# Prostaglandin F2alpha

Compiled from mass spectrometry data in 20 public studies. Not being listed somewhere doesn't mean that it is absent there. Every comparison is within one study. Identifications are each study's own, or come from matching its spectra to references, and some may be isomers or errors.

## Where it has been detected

colon (Mus musculus)  2 studies
liver (Mus musculus)  2 studies
brain (Mus musculus)  2 studies
HD11 cells (Gallus gallus)  1 study
thrombus (Homo sapiens)  1 study
786-O xenograft tumor (Homo sapiens with Mus musculus)  1 study
MDA-MB-231 cells (Homo sapiens)  1 study
glioblastoma xenograft (Homo sapiens with Mus musculus)  1 study
colorectum (Homo sapiens)  1 study
EO771 cells (Mus musculus)  1 study
skin (Mus musculus)  1 study
lung (Mus musculus)  1 study
microglia (Mus musculus)  1 study
blood plasma (Mus musculus)  1 study
bronchoalveolar lavage fluid (Mus musculus)  1 study
placenta (Mus musculus)  1 study
bronchoalveolar lavage fluid (Mus musculus with Influenza A virus)  1 study
cerebral cortex (Mus musculus)  1 study
embryonic fibroblasts (Mus musculus)  1 study
striatum (Mus musculus)  1 study
hippocampus (Rattus norvegicus)  1 study

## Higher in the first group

influenza X31 infection (day 3) vs mock — bronchoalveolar lavage fluid of C57BL/6 mice — 2.1x (n=10)
influenza PR8 infection, 200 PFU (day 3) vs mock — bronchoalveolar lavage fluid of C57BL/6 mice — 1.9x (n=10)
influenza PR8 infection (6 days) vs mock (PBS, 19 days) — bronchoalveolar lavage fluid of C57BL/6 mice — 2x (n=4)
influenza X31 day 3 vs mock (PBS, day 13) — bronchoalveolar lavage fluid of C57BL/6 mice — 4.1x (n=4)
influenza X31 day 5 vs mock (PBS, day 13) — bronchoalveolar lavage fluid of C57BL/6 mice — 2.1x (n=4)
influenza PR8 day 6 vs mock (PBS, day 13) — bronchoalveolar lavage fluid of C57BL/6 mice — 1.9x (n=4)
Pkm2 knockout (4-hydroxytamoxifen-induced Cre-ER) vs wild type — immortalized mouse embryonic fibroblasts (Pkm2 floxed, Cre-ER) — 1.8x (n=4)
Buyang Huanwu decoction vs untreated, both after middle cerebral artery occlusion — hippocampus of male Sprague-Dawley rats — 1.6x (n=8)
high-fat diet vs standard diet, NQO1 transgenic — liver of adult male C57BL/6J mice — 4.9x (n=5)

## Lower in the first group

influenza X31 day 10 vs mock (PBS, day 13) — bronchoalveolar lavage fluid of C57BL/6 mice — 4.2x (n=4)